PA 36:1

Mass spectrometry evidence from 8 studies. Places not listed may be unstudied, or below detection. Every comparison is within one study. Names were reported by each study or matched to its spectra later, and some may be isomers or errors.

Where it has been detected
skeletal muscle (Homo sapiens) | 1 study
N/TERT-1 cells (Homo sapiens) | 1 study
cancer-associated adipocytes (Mus musculus) | 1 study
gastrocnemius muscle (Mus musculus) | 1 study
heart (Mus musculus) | 1 study
inner ear (Mus musculus) | 1 study
liver (Mus musculus) | 1 study
cultured cells (Saccharomyces cerevisiae) | 1 study